## Short-chain fatty acids in faeces of healthy adult humans

Stool was collected from healthy adults at the baseline visit of a coffee intervention study, before randomisation, with habitual coffee drinkers and non-drinkers pooled together. Short-chain fatty acids, the main end products of bacterial fermentation of dietary fibre and protein in the colon, were measured by gas chromatography–mass spectrometry in a water extract of the stool.

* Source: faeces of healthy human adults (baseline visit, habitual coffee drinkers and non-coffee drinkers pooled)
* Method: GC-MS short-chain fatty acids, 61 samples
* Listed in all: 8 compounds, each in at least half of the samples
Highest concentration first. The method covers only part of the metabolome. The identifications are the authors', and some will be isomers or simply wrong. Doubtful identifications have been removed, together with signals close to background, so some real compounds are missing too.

* Acetic acid
* Propionic acid
* Butyric acid
* Isovaleric acid
* Valeric acid
* Isobutyric acid
* Caproic acid
* Heptanoic acid

Acetic and propionic acids dominate the panel, followed by butyric acid. The branched-chain isovaleric and isobutyric acids come mainly from microbial fermentation of the amino acids leucine and valine. Faecal levels reflect what is left after colonic absorption, not total production.